== Intestinal contents metabolites after Mongolian Medicine Zhennaoshu Therapy in nitroglycerin migraine-model rats (negative-mode LC-MS) ==

Male Sprague-Dawley rats with nitroglycerin-induced migraine-like pain received Mongolian Medicine Zhennaoshu Therapy, a traditional Mongolian medicine treatment. Nitroglycerin is a nitric oxide donor used to model migraine. Their intestinal contents were compared with those of untreated model rats by untargeted reversed-phase LC-MS in negative ionization mode.

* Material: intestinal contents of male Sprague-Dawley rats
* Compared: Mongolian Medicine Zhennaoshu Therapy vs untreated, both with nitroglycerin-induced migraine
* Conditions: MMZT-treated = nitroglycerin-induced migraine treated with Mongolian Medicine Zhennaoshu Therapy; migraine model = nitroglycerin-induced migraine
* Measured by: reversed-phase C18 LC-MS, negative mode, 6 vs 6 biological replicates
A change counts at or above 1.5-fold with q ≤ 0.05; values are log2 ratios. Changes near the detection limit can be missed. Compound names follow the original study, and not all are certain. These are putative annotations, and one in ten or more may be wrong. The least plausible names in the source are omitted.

Of 75 compounds compared, none was higher and 1 lower in “MMZT-treated” than in “migraine model”.

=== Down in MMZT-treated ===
* 2-Aminoadipic acid | -1.0, 6/6 agree, q=0.01

2-Aminoadipic acid, an intermediate of lysine breakdown, is lower after treatment.